Polar metabolites in mouse brain after high-dose etomidate exposure compared with unexposed controls

Etomidate is an imidazole-based intravenous anaesthetic that enhances GABA-A receptor signalling, and it has drawn attention for misuse and for damage to brain and liver. Mice were exposed to graded doses of etomidate, and their reward response was assessed by conditioned place preference. Brains, with the cerebellum and olfactory bulbs removed, were then profiled by untargeted HILIC LC-MS in positive ion mode. This comparison sets the high-dose group against mice that received no etomidate.

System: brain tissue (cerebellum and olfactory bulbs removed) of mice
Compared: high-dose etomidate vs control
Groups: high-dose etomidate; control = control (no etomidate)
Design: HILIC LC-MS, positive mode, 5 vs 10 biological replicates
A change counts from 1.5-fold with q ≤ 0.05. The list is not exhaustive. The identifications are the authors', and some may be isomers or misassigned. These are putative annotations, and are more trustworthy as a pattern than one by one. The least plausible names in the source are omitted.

Of 130 compounds compared, none was higher and 1 lower in “high-dose etomidate” than in “control”.

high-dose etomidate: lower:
molecule	fold_change	same_direction_in	q
CAR 10:1	4.5×	5/5	0.002

One compound passes the test: a medium-chain acylcarnitine annotated as CAR 10:1, which is lower in the etomidate-exposed brains. It is a single annotation from an untargeted survey, so it points at no pathway by itself and its exact isomer is uncertain.